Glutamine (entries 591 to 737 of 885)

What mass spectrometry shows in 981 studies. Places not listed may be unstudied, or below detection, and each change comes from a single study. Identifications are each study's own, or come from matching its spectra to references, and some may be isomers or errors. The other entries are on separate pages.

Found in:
* hindgut (microbial community with Apis mellifera); 1 study
* facial skin (microbial community with Mus musculus); 1 study
* agricultural soil (microbial community); 1 study
* compost (microbial community with Agaricus bisporus); 1 study
* fermented soybean (microbial community with Glycine max); 1 study
* fermented vegetable (microbial community with Brassica napus with Allium chrysanthum); 1 study
* kefir (microbial community with Bos taurus); 1 study
* hot spring microbial mat (microbial community); 1 study
* supragingival dental plaque (microbial community with Homo sapiens); 1 study
* coastal seawater (microbial community); 1 study
* hindgut (microbial community with Bombus terrestris); 1 study
* seawater (microbial community); 1 study
* rhizosphere soil (microbial community with Arachis hypogaea); 1 study
* rhizosphere soil (microbial community with Glycine max); 1 study

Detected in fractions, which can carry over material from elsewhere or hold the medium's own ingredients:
* cultured cells, culture medium (Enterococcus faecium); 2 studies
* cultured cells, culture medium (Saccharomyces cerevisiae); 2 studies
* cultured cells, culture medium (Acinetobacter lwoffii); 1 study
* cultured cells, culture medium (Akkermansia muciniphila); 1 study
* cultured cells, extracellular vesicles (Alicyclobacillus acidoterrestris); 1 study
* leaf surface, surface wash (Arabidopsis thaliana); 1 study
* cultured cells, culture medium (Aspergillus fumigatus); 1 study
* cultured cells, culture medium (Bifidobacterium longum); 1 study
* duodenum, mucus (Camelus bactrianus); 1 study
* jejunum, mucus (Camelus bactrianus); 1 study
* ileum, mucus (Camelus bactrianus); 1 study
* flower, culture medium (Dendrobium officinale); 1 study
* cultured cells, culture medium (Enterococcus faecalis); 1 study
* culture medium (Escherichia coli); 1 study
* cell lysate, cell extract (Escherichia coli); 1 study
* root, root exudates (Glycine max); 1 study
* fibroblasts, culture medium (Homo sapiens); 1 study
* PANC-1 cells, culture medium (Homo sapiens); 1 study
* neurovascular unit-on-a-chip, culture medium (Homo sapiens); 1 study
* Ect1/E6E7 cells, culture medium (Homo sapiens); 1 study
* Ect1/E6E7 cells, culture medium (Homo sapiens with Acinetobacter lwoffii); 1 study
* blastocyst, culture medium (Homo sapiens); 1 study
* glioblastoma stem cells, culture medium (Homo sapiens); 1 study
* glioblastoma stem cells, culture medium (Homo sapiens with Rattus norvegicus); 1 study
* adipocytes, culture medium (Homo sapiens); 1 study
* gastric cancer organoids, culture medium (Homo sapiens); 1 study
* Caco-2 cells, culture medium (Homo sapiens); 1 study
* HepG2 cells, culture medium (Homo sapiens); 1 study
* HCE-T cells, culture medium (Homo sapiens); 1 study
* red blood cells, erythrocytes (Homo sapiens); 1 study
* HepaRG cells, culture medium (Homo sapiens); 1 study
* leaf, apoplast (Hordeum vulgare); 1 study
* leaf, apoplast (Hordeum vulgare with Xanthomonas translucens); 1 study
* cultured cells, culture medium (Lacticaseibacillus rhamnosus); 1 study
* cultured cells, culture medium (Lactiplantibacillus plantarum); 1 study
* cultured cells, culture medium (Limosilactobacillus fermentum); 1 study
* bone marrow, blood plasma (Macaca mulatta with Plasmodium knowlesi); 1 study
* cultured cells, culture medium (Morganella morganii); 1 study
* proximal colon, mucus (Mus musculus); 1 study
* mid colon, mucus (Mus musculus); 1 study
* distal colon, mucus (Mus musculus); 1 study
* bone marrow-derived macrophages, culture medium (Mus musculus); 1 study
* MSIE cells, culture medium (Mus musculus); 1 study
* mammary epithelial organoids, culture medium (Mus musculus); 1 study
* mammary gland, culture medium (Mus musculus); 1 study
* adipocytes differentiated from stromal vascular cells, culture medium (Mus musculus); 1 study
* root, root exudates (Musa acuminata); 1 study
* cultured cells, culture medium (Myxococcus xanthus); 1 study
* cultured cells, culture medium (Proteus mirabilis); 1 study
* cultured cells, culture medium (Providencia stuartii); 1 study
* root, root exudate (Prunus persica); 1 study
* brain organoids, culture medium (Rattus norvegicus); 1 study
* hepatocytes, culture medium (Rattus norvegicus); 1 study
* cultured cells, culture medium (Rhizopus microsporus); 1 study
* cultured cells, extracellular vesicles (Shewanella oneidensis); 1 study
* cultured cells, culture medium (Staphylococcus epidermidis); 1 study
* cultured cells, culture medium (Staphylococcus saprophyticus); 1 study
* cultured cells, culture medium (Streptomyces sp. HU2014); 1 study
* cultured cells, culture medium (Thalassiosira pseudonana); 1 study
* cultured cells, culture medium (Thalassiosira pseudonana with Ruegeria pomeroyi); 1 study
* cultured cells, culture medium (Thalassiosira pseudonana with Stenotrophomonas sp. SKA14); 1 study
* cultured cells, culture medium (Thalassiosira pseudonana with Polaribacter dokdonensis); 1 study
* cultured cells, culture medium (Trypanosoma congolense); 1 study
* culture medium (Trypanosoma congolense); 1 study
* seawater, dissolved fraction (microbial community); 1 study
* synthetic bacterial community culture, culture medium (microbial community); 1 study
* biological soil crust, soil water (microbial community); 1 study
* coral reef seawater, dissolved organic matter (microbial community); 1 study

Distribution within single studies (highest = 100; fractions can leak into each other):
* Vitex negundo: stem 100, leaf 13, flower 11
* Populus tremula: mature xylem 100, phloem 88, expanding xylem 68, cambium 49

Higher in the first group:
* MLL-AF9 leukemia cells sorted from bone marrow of engrafted C57BL/6J mice | 5+3 chemotherapy (cytarabine plus doxorubicin) vs vehicle | 12-fold (n=5)
* axenic amastigotes of Leishmania lainsoni EGFP clone | potassium antimonyl tartrate (48 h) vs untreated exponential phase, axenic amastigotes | 1.8-fold (n=4)
* axenic amastigotes of Leishmania lainsoni EGFP clone vs promastigotes of Leishmania lainsoni EGFP clone | axenic amastigotes vs promastigotes, both in exponential phase | 3.2-fold (n=4)
* human Calu-3 lung adenocarcinoma cells | SARS-CoV-2 (24 h) vs mock | 1.9-fold (n=4)
* colon tissue of male C57BL/6 mice | DSS-induced colitis vs healthy control | 2.7-fold (n=6)
* Candida glabrata cells incubated in DMEM | ASN2 deletion vs wild type, both 3 h in DMEM | 6.3-fold (n=6)
* Chlamydomonas reinhardtii cells | high light vs normal light, vip1-1 mutant | 2.3-fold (n=4)
* Candida glabrata cells cultured in DMEM for 3 h | ASN2 deletion vs wild type | 2.6-fold (n=6)
* LB broth culture supernatant for Sphingomonas paucimobilis | Sphingomonas paucimobilis-conditioned vs uninoculated LB medium | 32-fold (n=3)
* Staphylococcus aureus strain BPH2760 cells | human serum vs RPMI medium | 5.1-fold (n=6)
* Staphylococcus aureus strain BPH2900 cells | human serum vs RPMI medium | 3.8-fold (n=6)
* Staphylococcus aureus strain BPH2947 cells | human serum vs RPMI medium | 4.9-fold (n=6)
* Staphylococcus aureus strain BPH2986 cells | human serum vs RPMI medium | 8.4-fold (n=6)
* cells of Skeletonema marinoi RCC 75 cultures | 50 PSU vs 35 PSU salinity (24 h) | 2.8-fold (n=5)
* Streptococcus pneumoniae D39 cells grown in chemically defined medium | manganese stress vs untreated | 2-fold (n=6)
* Streptococcus suis ATCC 700794 cells grown in Todd-Hewitt broth to exponential phase | tylosin-selected macrolide-resistant strain vs sensitive parent strain | 1.9-fold (n=6)
* Staphylococcus aureus RN4220 cells grown 5 h in basic medium | micrococcin P1 plasmid pD4-19 vs plasmid-free | 2.3-fold (n=3)
* cells from axenic Prochlorococcus cultures | MIT0801 (LLI) vs MIT9301 (HLII), both at 10 µmol photons/m2/s | 12-fold (n=3)
* Salmonella enterica serovar Typhimurium CICC21484 cells grown in LB to exponential phase | sarafloxacin-resistant vs sarafloxacin-susceptible line | 1.6-fold (n=6)
* BHI culture supernatant of Parabacteroides distasonis NSP007 | live P. distasonis culture vs heat-killed inoculum (24 h in BHI) | 3-fold (n=3)
* definitive endoderm cells differentiated from human pluripotent stem cells vs human pluripotent stem cells | definitive endoderm vs pluripotent stem cells, wild type | 4.7-fold (n=8)
* embryos of developing Juglans mandshurica fruit | 50 vs 30 days after pollination | 2.5-fold (n=3)
* embryos of developing Juglans mandshurica fruit | 70 vs 30 days after pollination | 5.6-fold (n=3)
* embryos laid by blood-fed Anopheles gambiae females | maternal AgTL2 knockdown vs dsGFP control, embryos at 36-38 h after laying | 1.7-fold (n=3)
* feces of human infants at risk of allergy | 12 months vs 6 months, vaginally delivered non-allergic infants | 2.2-fold (n=39)
* feces of adults | functional constipation vs healthy | 1.9-fold (n=21)
* feces of adult C57BL/6J mice | DSS-induced colitis vs untreated control | 5.6-fold (n=8)
* feces of mice | high-fat diet vs control diet | 6.6-fold (n=3)
* human feces | inflammatory bowel disease vs healthy controls | 6.9-fold (n=43)
* feces of female C57BL/6J mice | antibiotic treatment vs untreated | 1.7-fold (n=8)
* black soybeans during Sojae Semen Praeparatum fermentation | day 5 pre-fermentation vs day 0 steamed beans | 11-fold (n=3)
* black soybeans during Sojae Semen Praeparatum fermentation | day 20 post-fermentation vs day 0 steamed beans | 14-fold (n=3)
* mature unmilled grains of Asian rice (Oryza sativa) varieties | black rice varieties vs brown rice varieties | 6.3-fold (n=4)
* mature unmilled grains of Asian rice (Oryza sativa) varieties | black rice varieties vs red rice varieties | 1.6-fold (n=24)
* dehusked grain of Hassawi red rice (Oryza sativa) | hd4 mutant vs wild type | 2.4-fold (n=3)
* dehusked grain of Hassawi red rice (Oryza sativa) | multiplex Hd2/Hd4/Hd5/GS3/GN1a/Sd1 mutant vs wild type | 4.1-fold (n=3)
* flour milled from grain of 40 old and modern Triticum aestivum winter wheat varieties | grown at Gatersleben vs grown at Hohenheim (same 40 varieties) | 6.1-fold (n=40)
* granulosa cells from human ovarian follicles collected at oocyte retrieval | hyperandrogenic PCOS vs control | 1.5-fold (n=13)
* granulosa cells from human ovarian follicles collected at oocyte retrieval | hyperandrogenic PCOS vs normo-androgenic PCOS | 1.7-fold (n=13)
* mature loquat (Eriobotrya japonica) honey made by honey bees vs floral nectar of loquat (Eriobotrya japonica) | loquat honey vs loquat nectar | 2-fold (n=3)
* top 5 mm of a hot spring chlorophototrophic microbial mat (Mushroom Spring, Yellowstone) | mid-day (13:30 h) vs night (01:00 h) | 1.7-fold (n=3)
* top 5 mm of a hot spring chlorophototrophic microbial mat (Mushroom Spring, Yellowstone) | late morning (11:00 h) vs predawn (03:00 h) | 2.2-fold (n=3)
* human IOBA-NHC conjunctival epithelial cells | hyperosmotic 380 mOsm vs 280 mOsm control (24 h) | 2.2-fold (n=5)
* human IOBA-NHC conjunctival epithelial cells | hyperosmotic 480 mOsm vs 280 mOsm control (24 h) | 2.2-fold (n=5)
* immortalized mouse J2 macrophages | cowpox virus infection (MOI 0.5, 24 h) vs uninfected | 1.9-fold (n=6)
* jejunum of yak calves | ETEC challenge vs unchallenged control | 1.5-fold (n=8)
* whey of UHT cow milk fermented with kefir grains at 25 °C | 12 h kefir fermentation vs unfermented milk (0 h) | 1.6-fold (n=4)
* human KGN granulosa-like cells | DHT treatment vs control | 4-fold (n=6)
* surgically resected human kidney tissue from clear cell renal cell carcinoma patients | ccRCC tumour vs adjacent normal kidney | 3.2-fold (n=11)
* leaves of 5-6-week-old Arabidopsis thaliana plants | ino80 mutant vs wild type, 0 h after inoculation | 1.8-fold (n=6)
* leaves of 5-6-week-old Arabidopsis thaliana plants | ino80 mutant vs wild type, 6 h after Botrytis cinerea inoculation | 1.8-fold (n=6)
* leaves of 5-6-week-old Arabidopsis thaliana plants | ino80 mutant vs wild type, 12 h after Botrytis cinerea inoculation | 2.4-fold (n=6)
* rosette leaves of four-week-old Arabidopsis thaliana plants | P. syringae infection 12 h vs 0 h, Col-0 | 2.1-fold (n=6)
* leaves of 2-month-old greenhouse-grown Amaranthus caudatus plants | cultivar Emerald Tassels vs Coral Fountain | 1.7-fold (n=3)
* leaves of field-grown Vitis vinifera 'Malvasia Fina' vines | esca chlorotic leaves vs healthy vines | 2.2-fold (n=6)
* leaves of field-grown Vitis vinifera 'Malvasia Fina' vines | esca scorched leaves vs healthy vines | 1.8-fold (n=6)
* third leaves of Triticum aestivum cv. Alixan plants | Zymoseptoria tritici inoculated vs mock-inoculated, 3 days after inoculation | 2.7-fold (n=9)
* third leaves of Triticum aestivum cv. Alixan plants | Zymoseptoria tritici inoculated vs mock-inoculated, 13 days after inoculation | 4.6-fold (n=9)
* third leaves of Triticum aestivum cv. Alixan plants | rhamnolipid Rh-Est-C12 vs mock spray, both inoculated with Z. tritici, 5 days after treatment | 1.9-fold (n=9)
* mesophyll apoplastic fluid from leaves of barley (Hordeum vulgare cv. Morex) | X. translucens pv. translucens vs water infiltration, 12 h | 1.9-fold (n=4)
* leaves of 5-week-old Arabidopsis thaliana plants (Col-0 background) | P. syringae DC3000 vs mock (72 h), wild type Col-0 | 1.5-fold (n=4)
* leaves of 5-week-old Arabidopsis thaliana plants (Col-0 background) | P. syringae DC3000 vs mock (72 h), med18 mutant | 1.6-fold (n=4)
* leaves of 5-week-old Arabidopsis thaliana plants (Col-0 background) | P. syringae DC3000 vs mock (72 h), med25 mutant | 1.6-fold (n=4)